Title: Guanylylcytidine

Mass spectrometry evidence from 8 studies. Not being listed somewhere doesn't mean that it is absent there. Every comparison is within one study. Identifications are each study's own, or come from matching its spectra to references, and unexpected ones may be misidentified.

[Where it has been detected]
- feces (Homo sapiens)	1 study
- MSIE cells (Mus musculus)	1 study
- cecal contents (Mus musculus)	1 study
- prostate (Mus musculus)	1 study
- placenta (Mus musculus)	1 study
- fetal serum (Mus musculus)	1 study
- liver (Mus musculus)	1 study
- feces (Mus musculus)	1 study
- cecal content (Rattus norvegicus)	1 study

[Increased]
- dorsolateral prostate lobes of 24-week-old FVB mice; Hi-MYC vs wild type, both on control diet: 1.7x (n=6)
- dorsolateral prostate lobes of 24-week-old FVB mice; Hi-MYC vs wild type, both on high-fat diet: 2.5x (n=6)